== Bile acids in feces of mice on a normal diet ==

Fresh feces were collected from mice kept on a standard chow diet, which served as the healthy reference in a study of probiotic treatment for diet-induced fatty liver disease. Bile acids were measured with a targeted LC-MS/MS panel. In the gut, bacteria remove the taurine or glycine from conjugated bile acids and convert primary bile acids into secondary forms. Mice also make muricholic acids, which humans largely lack.

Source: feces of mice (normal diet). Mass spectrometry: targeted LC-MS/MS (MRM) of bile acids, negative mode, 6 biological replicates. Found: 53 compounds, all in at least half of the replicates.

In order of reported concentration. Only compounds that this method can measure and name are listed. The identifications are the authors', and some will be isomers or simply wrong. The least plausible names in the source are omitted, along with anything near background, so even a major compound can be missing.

1. omega-Muricholic acid
2. Cholic acid 7-sulfate
3. Deoxycholic acid
4. beta-Muricholic acid
5. Isochenodeoxycholic acid
6. Isodeoxycholic acid
7. Cholic acid 3-sulfate
8. Hyodeoxycholic acid
9. 7-Ketodeoxycholic acid
10. alpha-Muricholic acid
11. Lithocholic acid
12. Cholic acid
13. Taurodeoxycholic acid
14. 7alpha-Hydroxy-3-oxo-5beta-cholan-24-oic acid
15. 12-Ketochenodeoxycholic acid
16. Chenodeoxycholic acid 3-sulfate
17. Isoallolithocholic acid
18. 12-Ketolithocholic acid
19. Tauro-alpha-muricholic acid
20. Hyocholic acid
21. beta-Hyodeoxycholic acid
22. 3beta-Cholic acid
23. Isoursodeoxycholic acid
24. Lithocholenic acid
25. Isolithocholic acid
26. 6-Ketolithocholic acid
27. Chenodeoxycholic acid
28. Murideoxycholic acid
29. Taurocholic acid
30. Tauro-beta-muricholic acid
31. Tauro-omega-muricholic acid
32. 7,12-Diketolithocholic acid
33. Taurohyodeoxycholic acid
34. 7-Ketolithocholic acid
35. Dehydrolithocholic acid
36. Norcholic acid
37. Ursocholic acid
38. Trihydroxycholestanoic acid
39. Ursodeoxycholic acid: found in 3 of 6
40. 3,6-Dioxocholanic acid: found in 5 of 6
41. Tauroursodeoxycholic acid
42. Glycodeoxycholic acid
43. 3-Oxocholic acid
44. 6,7-Diketolithocholic acid
45. 23-Nordeoxycholic acid
46. Taurochenodeoxycholic acid
47. Glycocholic acid: found in 3 of 6
48. Taurolithocholic acid
49. Taurocholic acid 3-sulfate
50. Allocholic acid
51. Lithocholic acid 3-sulfate: found in 5 of 6
52. Taurohyocholic acid
53. Glycolithocholic acid: found in 4 of 6

Omega-muricholic acid, a bacterial product of the mouse-specific muricholic acids, dominates the profile, with deoxycholic acid and beta-muricholic acid also prominent. Taurine-conjugated bile acids all sit at low levels, consistent with extensive bacterial deconjugation in the lower gut. Glycine conjugates are minor, as expected in mice, which conjugate mainly with taurine.